TG 16:0_18:0_20:4

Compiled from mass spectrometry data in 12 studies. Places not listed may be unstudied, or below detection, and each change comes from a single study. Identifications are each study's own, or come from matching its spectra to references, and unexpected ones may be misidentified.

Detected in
- brain (Mus musculus); 2 studies
- coelomic fluid (Azumapecten farreri); 1 study
- colorectal tumor (Homo sapiens); 1 study
- cerebral cortex (Homo sapiens); 1 study
- liver (Mus musculus); 1 study
- skin wound (Mus musculus); 1 study
- blood plasma (Mus musculus); 1 study
- skin (Mus musculus); 1 study
- milk (Mus musculus); 1 study
- retina (Mus musculus); 1 study
- liver (Sus scrofa); 1 study